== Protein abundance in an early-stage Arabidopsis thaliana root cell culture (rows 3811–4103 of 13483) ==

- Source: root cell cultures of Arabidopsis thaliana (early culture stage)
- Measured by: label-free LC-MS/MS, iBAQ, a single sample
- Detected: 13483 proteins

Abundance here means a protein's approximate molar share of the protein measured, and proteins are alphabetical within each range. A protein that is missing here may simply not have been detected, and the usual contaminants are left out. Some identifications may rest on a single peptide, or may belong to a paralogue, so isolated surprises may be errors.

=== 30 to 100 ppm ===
4CLL6 (4-coumarate--CoA ligase-like 6) [Q84P24]; ABCB2 (ABC transporter B family member 2) [Q8LPK2]; ABCI21 (ABC transporter I family member 21) [Q9XF19]; ACT11 (Actin-11) [P53496]; ALDH3I1 (Aldehyde dehydrogenase family 3 member I1, chloroplastic) [Q8W033]; ARC6 (Protein ACCUMULATION AND REPLICATION OF CHLOROPLASTS 6, chloroplastic) [Q9FIG9]; ARL2 (ADP-ribosylation factor-like protein 2) [Q9ZPX1]; AT1G34350; AT1G42470; At2g03350 (At2g03350) [AT2G03350]; At3g07320 (glucan endo-1,3-beta-D-glucosidase) [AT3G07320]; At3g09100 (mRNA guanylyltransferase) [AT3G09100]; At3g13060 (YTH domain-containing family protein) [AT3G13060]; At3g20800 (Cell differentiation protein RCD1 homolog) [AT3G20800]; At3g26990 (At3g26990) [AT3G26990]; At3g48380 (Probable Ufm1-specific protease) [Q9STL8]; At4g04670 (tRNA wybutosine-synthesizing protein 2/3/4) [Q8W4K1]; At4g26965 (NADH dehydrogenase [ubiquinone] 1 alpha subcomplex subunit 12) [AT4G26965]; At4g27680 (26S proteasome regulatory particle chain RPT6-like protein) [AT4G27680].
At4g39820 (Uncharacterized protein At4g39820) [AT4G39820]; At5g51220 (Uncharacterized protein At5g51220) [AT5G51220]; At5g63010 (Diphthine methyltransferase) [AT5G63010]; CLPX3 (CLP protease regulatory subunit CLPX3, mitochondrial) [Q66GN9]; CRWN3 (Protein CROWDED NUCLEI 3) [Q9CA42]; CSI1 (Protein CELLULOSE SYNTHASE INTERACTIVE 1) [F4IIM1]; DMS3 (Protein DEFECTIVE IN MERISTEM SILENCING 3) [Q94A79]; DRP2A (Dynamin-2A) [Q9SE83]; EML3 (Protein EMSY-LIKE 3) [F4K2F0]; HSP70-15 (Heat shock 70 kDa protein 15) [F4HQD4]; INH3 (Protein phosphatase 1 regulatory subunit INH3) [Q8S8F7]; MTV1 (Protein MODIFIED TRANSPORT TO THE VACUOLE 1) [Q9C5H4]; PFD3 (Prefoldin subunit 3) [P57741]; RAD52-2 (DNA repair RAD52-like protein 2, chloroplastic) [Q9FIJ4]; RBL15 (Rhomboid-like protein 15) [Q8LB17]; RRP44A (Exosome complex exonuclease RRP44 homolog A) [Q9SHL7]; TFIIB2 (Transcription initiation factor IIB-2) [Q9SS44]; TTG1 (Protein TRANSPARENT TESTA GLABRA 1) [Q9XGN1]; UGT71D1 (UDP-glycosyltransferase 71D1) [O82383].

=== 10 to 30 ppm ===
2ODDC23.1 (Homoarginine-6-hydroxylase 2-ODD-C23.1) [Q84MB6]; 4CL1 (4-coumarate--CoA ligase 1) [Q42524]; 4CLL9 (4-coumarate--CoA ligase-like 9) [Q84P23]; AAE1 (Butanoate--CoA ligase AAE1) [F4HUK6]; ABCB27 (ABC transporter B family member 27) [Q0WML0]; ACER (Alkaline ceramidase) [Q94IB9]; AGD8 (Probable ADP-ribosylation factor GTPase-activating protein AGD8) [Q8H100]; AHB2 (Anaerobic nitrite reductase AHB2) [O24521]; AHL23 (AT-hook motif nuclear-localized protein 23) [O23620]; AMSH3 (AMSH-like ubiquitin thioesterase 3) [Q5PNU3]; APR2 (5'-adenylylsulfate reductase 2, chloroplastic) [P92981]; APR3 (5'-adenylylsulfate reductase 3, chloroplastic) [P92980]; ASK18 (SKP1-like protein 18) [Q9SY65]; At1g03810 ((thale cress) hypothetical protein) [AT1G03810]; At1g07970 (Cytochrome B561, amino-terminal protein) [AT1G07970]; At1g07990 (Uncharacterized protein At1g07990) [AT1G07990]; At1g08530 (Chitinase-like protein) [AT1G08530]; At1g11820 (Glucan endo-1,3-beta-glucosidase 1) [O65399]; At1g12200 (Flavin-containing monooxygenase FMO GS-OX-like 2) [Q9FWW9]; At1g15810 (Small ribosomal subunit protein uS15c) [AT1G15810]; At1g18700 (DNAJ heat shock N-terminal domain-containing protein) [AT1G18700]; At1g19860 (Zinc finger CCCH domain-containing protein 6) [Q56XU4]; At1g21065 (Uncharacterized protein At1g21065) [AT1G21065]; At1g22180 (CRAL-TRIO domain-containing protein) [AT1G22180]; At1g22800 (Putative methyltransferase At1g22800, mitochondrial) [O80543]; At1g27900 (Probable pre-mRNA-splicing factor ATP-dependent RNA helicase DEAH4) [Q93Y16]; At1g29030 (Apoptosis inhibitory protein 5 (API5)) [AT1G29030]; At1g31020 (Thioredoxin O2, mitochondrial) [Q93VQ9]; AT1G34770.
At1g44960 (SNARE associated Golgi protein family) [AT1G44960]; At1g45110 (Tetrapyrrole methylase domain-containing protein) [AT1G45110]; At1g47380 (Probable protein phosphatase 2C 12) [Q9FX08]; At1g56290 (CwfJ-like family protein) [AT1G56290]; At1g56440 (TPR5) [AT1G56440]; At1g63010 (SPX domain-containing membrane protein At1g63010) [Q2V4F9]; At1g64330 (At1g64330) [AT1G64330]; At1g67280 (Probable lactoylglutathione lyase, chloroplastic) [Q8W593]; At1g71900 (Probable magnesium transporter NIPA4) [Q94AH3]; At1g72020 (TonB-dependent heme receptor A) [AT1G72020]; At1g80270 (Pentatricopeptide repeat-containing protein At1g80270, mitochondrial) [Q9C977]; At2g04650 (Uncharacterized protein) [AT2G04650]; At2g04900 (Transmembrane protein 256 homolog) [AT2G04900]; At2g18340 (Late embryogenesis abundant domain-containing protein / LEA domain-containing protein) [AT2G18340]; At2g18630 (UPF0496 protein At2g18630) [Q56XQ0]; At2g19880 (ceramide glucosyltransferase) [AT2G19880]; At2g25430 (Putative clathrin assembly protein At2g25430) [Q8LF20]; At2g35820 (Uncharacterized protein At2g35820) [AT2G35820]; At2g36480 (Uncharacterized protein At2g36480) [AT2G36480]; At2g36885 (Expressed protein) [AT2G36885]; At2g37400 (Uncharacterized protein) [AT2G37400]; At2g39270 (Probable adenylate kinase 6, chloroplastic) [Q84JF7]; At2g39500 (Transmembrane protein) [AT2G39500]; AT2G40316; At2g42395 (At2g42395) [AT2G42395]; At2g45330 (2'-phosphotransferase) [AT2G45330]; At2g46150 (Late embryogenesis abundant protein LEA-2 subgroup domain-containing protein) [AT2G46150]; At2g46900 (AT2G46900 protein) [AT2G46900]; At3g03590 (DM2 domain-containing protein) [AT3G03590].
At3g06610 (DNA-binding enhancer protein-like protein) [AT3G06610]; AT3G06670; At3g07810 (Putative RNA-binding protein) [AT3G07810]; At3g10250 (Histidine-tRNA ligase) [AT3G10250]; At3g10780 (Transmembrane emp24 domain-containing protein p24delta6) [F4J4Y0]; At3g11230 (Protein yippee-like At3g11230) [Q9C777]; At3g12010 (C18orf8) [AT3G12010]; At3g15610 (Serine-threonine kinase receptor-associated protein) [AT3G15610]; At3g16150 (Probable isoaspartyl peptidase/L-asparaginase 2) [Q8GXG1]; AT3G17750; At3g18410 (NADH dehydrogenase [ubiquinone] 1 beta subcomplex subunit 10-B) [Q94C12]; At3g19440 (RNA pseudouridine synthase 4, mitochondrial) [Q9LT72]; AT3G47800; At3g52220 ((thale cress) hypothetical protein) [AT3G52220]; At3g52390 (At3g52390) [AT3G52390]; At3g52610 (GATA zinc finger protein) [AT3G52610]; At3g52640/At3g52650 (Nicastrin) [Q8GUM5]; At3g53190 (Probable pectate lyase 12) [Q9SCP2]; At3g54826 (DNL-type domain-containing protein) [AT3G54826]; At3g55140 (Pectate lyase) [AT3G55140]; AT3G57220; At3g58600 (Adaptin ear-binding coat-associated protein 1 NECAP-1) [AT3G58600]; AT3G61540; At3g62790 (NADH dehydrogenase [ubiquinone] iron-sulfur protein 5-B) [Q9LZI6]; At4g01897 (At4g01897) [AT4G01897]; At4g03020 (Transducin family protein) [AT4G03020]; At4g13720 (Inosine triphosphate pyrophosphatase) [Q8L968]; AT4G16060; At4g26310 (Elongation factor P (EF-P) family protein) [AT4G26310].
At4g26550 (Vesicle transport protein) [AT4G26550]; At4g27120 (DDRGK domain-containing protein 1) [Q94C53]; At4g32285 (Probable clathrin assembly protein At4g32285) [Q8S9J8]; At4g34215 (Probable carbohydrate esterase At4g34215) [Q8L9J9]; At4g37820 (Transmembrane protein) [AT4G37820]; At5g02280 (Trafficking protein particle complex subunit) [AT5G02280]; At5g04910 (DNA repair REX1-B protein) [AT5G04910]; At5g05180 (Myosin heavy chain, striated protein) [AT5G05180]; At5g11010 (Polynucleotide 5'-hydroxyl-kinase NOL9) [Q8VYP6]; At5g11960 (Probable magnesium transporter NIPA9) [Q8RWH8]; At5g15870 (glucan endo-1,3-beta-D-glucosidase) [AT5G15870]; At5g17060 (ADP-ribosylation factor) [AT5G17060]; At5g18230 (Uncharacterized protein At5g18230) [AT5G18230]; At5g18550 (Zinc finger CCCH domain-containing protein 58) [Q6NPN3]; At5g23390 (AT5g23390/T32G24_2) [AT5G23390]; At5g24690 (Uncharacterized protein At5g24690) [AT5G24690]; At5g24940 (Probable protein phosphatase 2C 71) [Q4PSE8]; At5g28040 (Probable transcription factor At5g28040) [F4K5T4]; AT5G37530; At5g37590 (Tetratricopeptide repeat (TPR)-like superfamily protein) [AT5G37590]; AT5G38600; At5g40530 (Ribosomal RNA-processing protein 8) [Q84JC0]; At5g41770 (Crooked neck protein, putative / cell cycle protein) [AT5G41770]; At5g42470 (BRISC and BRCA1-A complex member 2) [AT5G42470]; At5g52220 (Chromosome transmission fidelity-like protein) [AT5G52220]; At5g52370 (28S ribosomal S34 protein) [AT5G52370]; AT5G54940; At5g57460 (AT5G57460 protein) [AT5G57460]; At5g58100 (Transmembrane protein) [AT5G58100].
At5g60030 (Uncharacterized protein) [AT5G60030]; At5g65490 (Protein ecdysoneless homolog) [Q9LSM5]; ATG7 (Ubiquitin-like modifier-activating enzyme atg7) [Q94CD5]; ATJ6 (Chaperone protein dnaJ 6) [Q9FL54]; ATS1 (Glycerol-3-phosphate acyltransferase, chloroplastic) [Q43307]; BCE2 (Lipoamide acyltransferase component of branched-chain alpha-keto acid dehydrogenase complex, mitochondrial) [Q9M7Z1]; BIG2 (Brefeldin A-inhibited guanine nucleotide-exchange protein 2) [Q9LZX8]; BIG3 (Brefeldin A-inhibited guanine nucleotide-exchange protein 3) [Q9LPC5]; BIOF (8-amino-7-oxononanoate synthase) [Q8GW43]; BON2 (Protein BONZAI 2) [Q5S1W2]; CENH3 (Histone H3-like centromeric protein CENH3) [Q8RVQ9]; CER3 (Very-long-chain aldehyde decarbonylase CER3) [Q8H1Z0]; CID7 (Polyadenylate-binding protein-interacting protein 7) [O64843]; CLPR1 (ATP-dependent Clp protease proteolytic subunit-related protein 1, chloroplastic) [Q9XJ35]; CLPT1 (ATP-dependent Clp protease ATP-binding subunit CLPT1, chloroplastic) [Q93WL3]; CML35 (Probable calcium-binding protein CML35) [P30188]; COG1 (Conserved oligomeric Golgi complex subunit 1) [Q9FFF3]; COG7 (Conserved oligomeric Golgi complex subunit 7) [Q9FGN0]; COX15 (Heme A synthase COX15) [Q9FKT8]; COX6A (Cytochrome c oxidase subunit 6a, mitochondrial) [Q9T070]; CPK10 (Calcium-dependent protein kinase 10) [Q9M9V8]; CPK21 (Calcium-dependent protein kinase 21) [Q9ZSA2]; CPL1 (RNA polymerase II C-terminal domain phosphatase-like 1) [Q5YDB6]; CUL3A (Cullin-3A) [Q9ZVH4]; CUL4 (Cullin-4) [Q8LGH4]; CXE12 (Probable carboxylesterase 12) [Q9SMN0]; CXIP4 (CAX-interacting protein 4) [Q84Y18]; CYP65 (Peptidyl-prolyl cis-trans isomerase CYP65) [Q9FJX0]; CYP74A (Allene oxide synthase, chloroplastic) [Q96242].
CYP77B1 [AT1G11600]; DHAPRD (Glycerol-3-phosphate dehydrogenase [NAD(+)] 1, chloroplastic) [Q9SCX9]; DIT1 (Dicarboxylate transporter 1, chloroplastic) [Q9LXV3]; DRT101 (Phosphoacetylglucosamine mutase) [P57750]; ELI5 (Phenylacetaldehyde synthase) [Q8RY79]; ELM1 (Mitochondrial fission protein ELM1) [Q93YN4]; EMB1187 (Probable ethanolamine kinase) [O81024]; EML1 (Protein EMSY-LIKE 1) [Q9C7C4]; ENP1 (Bystin) [Q8RWS4]; ERD3 (Probable methyltransferase PMT21) [Q94II3]; ESV1 (Protein EARLY STARVATION 1, chloroplastic) [F4I9G2]; EXL3 (Protein EXORDIUM-like 3) [Q9FHM9]; EXPA15 (Expansin-A15) [O80622]; FAH1 (Dihydroceramide fatty acyl 2-hydroxylase FAH1) [O48916]; FIM5 (Fimbrin-5) [Q9FKI0]; FOLD1 (Bifunctional protein FolD 1, mitochondrial) [A2RVV7]; FTSH12 (ATP-dependent zinc metalloprotease FTSH 12, chloroplastic) [Q9SAJ3]; GGCT2;2 (Gamma-glutamylcyclotransferase 2-2) [Q84MC1]; GGCT2;3 (Gamma-glutamylcyclotransferase 2-3) [Q84QC1]; GGT3 (Glutathione hydrolase 3) [Q9M0G0]; GNL1 (ARF guanine-nucleotide exchange factor GNL1) [Q9FLY5]; GNTI (Alpha-1,3-mannosyl-glycoprotein 2-beta-N-acetylglucosaminyltransferase) [Q9XGM8]; GRIP (Protein GRIP) [Q8S2T0]; GSTU5 (Glutathione S-transferase U5) [P46421]; HEN1 (Small RNA 2'-O-methyltransferase) [Q9C5Q8]; HPTG1 (Hydroxyproline O-galactosyltransferase HPGT1) [Q94F27]; HSFB2B (Heat stress transcription factor B-2b) [Q9T0D3]; HST (Shikimate O-hydroxycinnamoyltransferase) [Q9FI78]; INVE (Alkaline/neutral invertase E, chloroplastic) [Q9FK88].
KDSA2 (2-dehydro-3-deoxyphosphooctonate aldolase 2) [Q6NQL4]; KING1 (SNF1-related protein kinase regulatory subunit gamma-1) [Q8LBB2]; LOG2 (Probable E3 ubiquitin-protein ligase LOG2) [Q9S752]; LSF2 (Phosphoglucan phosphatase LSF2, chloroplastic) [Q9SRK5]; MAA3 (Probable helicase MAGATAMA 3) [B6SFA4]; MAK3 (N-alpha-acetyltransferase MAK3) [O80438]; MAP70.1 (Microtubule-associated protein 70-1) [Q9C9X0]; MBD1 (Methyl-CpG-binding domain-containing protein 1) [Q5XEN5]; MED19A (Mediator of RNA polymerase II transcription subunit 19a) [Q9FMP0]; MED32 (Mediator of RNA polymerase II transcription subunit 32) [Q84VW5]; MED4 (Mediator of RNA polymerase II transcription subunit 4) [Q9LZ00]; MOB1A (MOB kinase activator-like 1A) [Q9FHI1]; MOCS2 (Molybdopterin synthase catalytic subunit) [O22827]; MORC4 (Protein MICRORCHIDIA 4) [F4KAF2]; MOS1 (Protein MODIFIER OF SNC1 1) [Q9SB63]; MSL1 (Mechanosensitive ion channel protein 1, mitochondrial) [Q8VZL4]; MSSP2 (Monosaccharide-sensing protein 2) [Q8LPQ8]; MTA (N(6)-adenosine-methyltransferase MT-A70-like) [O82486]; NAP1 (Protein NAP1) [Q5S2C4]; NCL (Sodium/calcium exchanger NCL) [Q8L636]; NLP2 (Deaminated glutathione amidase, chloroplastic/cytosolic) [Q94JV5]; NMT2 (Phosphoethanolamine N-methyltransferase 2) [Q944H0]; NOP2C (rRNA (cytosine-C(5))-methyltransferase NOP2C) [Q84MA1]; NUDT26 (Nudix hydrolase 26, chloroplastic) [Q9CAF2]; OPR3 (12-oxophytodienoate reductase 3) [Q9FUP0]; ORC2 (Origin of replication complex subunit 2) [Q38899]; ORTH2 (E3 ubiquitin-protein ligase ORTHRUS 2) [Q8VYZ0]; OTU4 (OVARIAN TUMOR DOMAIN-containing deubiquitinating enzyme 4) [Q8LBZ4]; OVA7 (Serine--tRNA ligase, chloroplastic/mitochondrial) [Q8RWT8].
PBL11 (Probable serine/threonine-protein kinase PBL11) [P43293]; PER54 (Peroxidase 54) [Q9FG34]; PEX7 (Peroxisome biogenesis protein 7) [Q9XF57]; PP7 (Serine/threonine-protein phosphatase 7) [Q9FN02]; PPX1 (Serine/threonine-protein phosphatase PP-X isozyme 1) [P48529]; PSD1 (Phosphatidylserine decarboxylase proenzyme 1, mitochondrial) [Q84V22]; PUB42 (Putative U-box domain-containing protein 42) [Q9CAA7]; PUX4 (Plant UBX domain-containing protein 4) [Q8RWU7]; QSOX2 (Sulfhydryl oxidase 2) [Q9ZU40]; RABG3A (Ras-related protein RABG3a) [Q948K8]; RCF3 (RNA-binding KH domain-containing protein RCF3) [Q8W4B1]; REM19 (B3 domain-containing protein REM19) [Q9XIB5]; RFC3 (Replication factor C subunit 3) [Q8VXX4]; RGLG3 (E3 ubiquitin-protein ligase RGLG3) [Q8RX26]; RH47 (DEAD-box ATP-dependent RNA helicase 47, mitochondrial) [Q8W4E1]; RH50 (DEAD-box ATP-dependent RNA helicase 50) [Q8GUG7]; RLF (Cytochrome b5 domain-containing protein RLF) [Q9LXD1]; RPL10 (Large ribosomal subunit protein uL10c) [Q9FY50]; rpoA (DNA-directed RNA polymerase subunit alpha) [P56762]; RPS10 (Small ribosomal subunit protein uS10m) [P42797]; RPS26A (Small ribosomal subunit protein eS26y) [P49206]; RPSaB (Small ribosomal subunit protein uS2y) [Q8H173]; RPT6B (26S proteasome regulatory subunit 8 homolog B) [Q94BQ2]; RRC1 (Protein RRC1) [Q9C5J3]; SAC6 (Phosphoinositide phosphatase SAC6) [Q7X911]; SAC7 (Phosphoinositide phosphatase SAC7) [Q9C5G5]; SAP1 (Zinc finger A20 and AN1 domain-containing stress-associated protein 1) [Q6NNI8]; SAP7 (Zinc finger A20 and AN1 domain-containing stress-associated protein 7) [Q9SZ69]; SAT2 (Serine acetyltransferase 2) [Q8S895].
SBE2.1 (1,4-alpha-glucan-branching enzyme 2-1, chloroplastic/amyloplastic) [O23647]; SIA1 (Sialyltransferase-like protein 1) [Q8VZJ0]; SNX2A (Sorting nexin 2A) [Q8L5Z7]; SPPL3 (Signal peptide peptidase-like 3) [Q4V3B8]; SPY (Probable UDP-N-acetylglucosamine--peptide N-acetylglucosaminyltransferase SPINDLY) [Q96301]; STY17 (Serine/threonine-protein kinase STY17) [Q8RWL6]; STY8 (Serine/threonine-protein kinase STY8) [O22558]; SUN1 (SUN domain-containing protein 1) [Q9FF75]; SWAP1 (SUPPRESSOR-OF-WHITE-APRICOT/SURP RNA-binding domain containing protein 1) [O49570]; TIM17-3 (Mitochondrial import inner membrane translocase subunit TIM17-3) [Q9LYG1]; TOR1 (Microtubule-associated protein TORTIFOLIA1) [Q9T041]; TTL3 (Inactive TPR repeat-containing thioredoxin TTL3) [Q9SIN1]; UBA2B (UBP1-associated protein 2B) [O80678]; UBC7 (Ubiquitin-conjugating enzyme E2 7) [Q42540]; UBP10 (Ubiquitin carboxyl-terminal hydrolase 10) [Q9ZSB5]; UGT88A1 (UDP-glycosyltransferase 88A1) [Q9LK73]; UPL6 (E3 ubiquitin-protein ligase UPL6) [Q8RWB8]; URM1-1 (Ubiquitin-related modifier 1 homolog 1) [A0MDQ1]; UXS5 (UDP-glucuronic acid decarboxylase 5) [Q9SN95]; VAMP714 (Vesicle-associated membrane protein 714) [Q9FMR5]; WRKY48 (Probable WRKY transcription factor 48) [Q9FGZ4]; ZDS1 (Zeta-carotene desaturase, chloroplastic/chromoplastic) [Q38893]; ZOP1 (Zinc finger protein ZOP1) [Q7XA66].